# Time course of lipid species in mouse CD8+ T cells over 96 h of in vitro activation (positive-mode lipidomics)

Splenic CD8+ T cells from C57BL/6J mice were activated with plate-bound anti-CD3, soluble anti-CD28 and interleukin-2 for 48 h, then maintained with interleukin-2 alone and replated at fixed density. Equal cell numbers were sampled every 12 h from the naive state to 96 h and their lipids measured by reversed-phase LC-MS in positive mode. This tracks the transition from small quiescent naive cells to proliferating effector cells.

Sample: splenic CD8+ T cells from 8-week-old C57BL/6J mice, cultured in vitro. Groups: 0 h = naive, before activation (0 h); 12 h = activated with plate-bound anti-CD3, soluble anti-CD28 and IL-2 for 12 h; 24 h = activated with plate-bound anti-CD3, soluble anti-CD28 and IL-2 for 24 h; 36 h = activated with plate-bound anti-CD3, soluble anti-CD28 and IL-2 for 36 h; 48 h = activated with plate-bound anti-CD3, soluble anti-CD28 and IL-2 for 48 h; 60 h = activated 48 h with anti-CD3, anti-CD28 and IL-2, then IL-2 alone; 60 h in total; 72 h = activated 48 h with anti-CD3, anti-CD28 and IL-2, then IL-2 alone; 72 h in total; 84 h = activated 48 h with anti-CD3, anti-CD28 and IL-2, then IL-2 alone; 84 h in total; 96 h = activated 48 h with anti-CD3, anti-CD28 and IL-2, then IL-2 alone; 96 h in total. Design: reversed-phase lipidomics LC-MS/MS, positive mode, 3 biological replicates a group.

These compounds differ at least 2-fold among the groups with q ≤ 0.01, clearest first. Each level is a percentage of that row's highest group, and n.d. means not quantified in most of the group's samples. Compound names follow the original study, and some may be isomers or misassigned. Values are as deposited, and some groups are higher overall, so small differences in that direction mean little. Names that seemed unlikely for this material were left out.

name,0 h,12 h,24 h,36 h,48 h,60 h,72 h,84 h,96 h
PC O-36:1,<1,<1,1,24,69,62,100,69,75
PC O-32:1,2,3,5,44,100,59,86,55,67
PC O-36:2,4,4,4,22,43,55,95,81,100
LPC O-16:0,3,3,7,75,100,41,35,36,38
Cer 34:0;O2,4,8,31,72,100,48,59,55,41
PC 32:2,6,13,16,63,100,65,57,46,36
PE 16:0_16:1,4,14,28,68,100,48,49,30,28
PC 32:1,8,25,56,96,100,87,99,90,95
SM 36:1,100,87,50,16,8,9,8,8,9
LPC O-18:0,5,5,8,71,100,47,50,49,51
SM 32:1,7,29,37,65,83,79,89,100,75
SM 38:1,100,87,57,28,15,14,10,9,9
PC O-34:0,8,8,9,35,40,60,100,60,62
SM 34:2,10,30,40,69,81,81,100,98,88
Sphingosine,12,8,21,46,58,69,52,100,78
PE 18:0_18:1,9,12,19,61,100,82,65,80,46
PC O-32:0,13,14,24,73,81,95,100,93,88
PC O-34:1,14,17,20,73,89,81,91,90,100
PC O-16:0/22:6,16,15,24,67,86,100,91,99,91
PE 16:0_22:6,56,65,100,52,32,29,18,21,13
PE 18:0_20:3,13,20,58,100,100,97,60,94,62
PC 34:3,15,34,35,94,91,100,66,82,52
PE O-16:1_18:1,11,14,26,68,100,49,46,27,28
PE 16:0_18:1,13,24,37,72,100,76,68,65,42
LPE 16:0,18,21,55,100,73,30,15,12,10
PC O-34:2,20,17,12,45,73,49,100,67,85
PC 38:4,85,100,78,38,22,28,14,26,15
PC 36:1,22,24,44,95,99,89,98,92,100
PC 38:5,89,100,90,29,17,34,17,40,20
LPE 18:0,29,24,48,100,93,36,22,23,19
PE 18:0_22:6,90,94,100,80,55,46,24,37,22
LPC 14:0,14,24,31,100,96,60,47,46,41
PC 40:6,100,85,65,50,32,43,22,43,23
LPC 18:0,25,32,38,100,85,43,20,49,23
LPC 16:0,21,23,36,100,91,45,25,41,30
SM 40:1,100,93,80,74,44,40,33,29,27
PC 36:5,38,100,80,71,62,75,27,60,24
PC 30:0,26,56,97,99,100,95,100,96,95
PC 40:4,61,84,100,87,53,53,32,44,27
PC O-38:4,42,39,28,45,46,76,83,100,99
LPC 16:1,21,21,22,100,99,63,40,41,38
PE 38:4,88,100,92,69,53,51,36,44,31
PE O-16:1_22:5,26,47,100,81,78,65,73,55,72
PC 36:0,25,27,57,100,62,65,63,69,41
PC O-38:5,76,62,38,44,45,71,71,100,98
PE O-16:1_20:4,68,76,98,97,100,62,67,38,52
Coenzyme Q9,48,41,35,63,100,71,84,49,33
PC 38:6,97,78,100,99,84,96,52,87,47
CAR 16:0,100,76,56,43,59,44,29,49,57
PE 18:1_22:6,42,76,100,77,53,73,62,67,50
PC 36:4,74,69,40,76,100,83,65,75,51

Ether-linked phosphatidylcholines and lyso-ether PCs such as PC O-36:1, PC O-32:1 and LPC O-16:0 are low during the first day and rise sharply from 36 h. Sphingomyelins SM 36:1 and SM 38:1 and the polyunsaturated PC 40:6 peak in naive cells, with PC 38:4 and PC 38:5 peaking at 12 h, and all then decline. Several lysophosphatidylcholines peak transiently at 36 h.